== 1,7-Dimethyluric acid ==

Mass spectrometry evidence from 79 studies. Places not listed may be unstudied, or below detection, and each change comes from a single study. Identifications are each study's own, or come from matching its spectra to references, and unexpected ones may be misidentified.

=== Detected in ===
- feces (Homo sapiens)	27 studies
- blood plasma (Homo sapiens)	19 studies
- blood serum (Homo sapiens)	17 studies
- urine (Homo sapiens)	8 studies
- breast milk (Homo sapiens)	2 studies
- vaginal secretion (Homo sapiens)	1 study
- colostrum (Homo sapiens)	1 study
- saliva (Homo sapiens)	1 study
- seminal plasma (Homo sapiens)	1 study
- kidney (Homo sapiens)	1 study
- sputum (Homo sapiens)	1 study
- skin (Homo sapiens)	1 study
- meconium (Homo sapiens)	1 study
- pancreas (Homo sapiens)	1 study

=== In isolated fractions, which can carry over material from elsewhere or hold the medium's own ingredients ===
- urine, extracellular vesicles (Homo sapiens)	1 study

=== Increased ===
- PDAC tumor vs non-tumor pancreatic tissue [pancreatic tissue from patients with pancreatic ductal adenocarcinoma]: 1.7× (n=33)

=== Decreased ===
- transplant recipients at acute GVHD onset vs healthy sibling donors [human EDTA blood plasma from adults in HLA-identical sibling stem cell transplant pairs]: 2.1× (n=26)
- liver cirrhosis vs healthy [human blood serum]: 2.9× (n=26)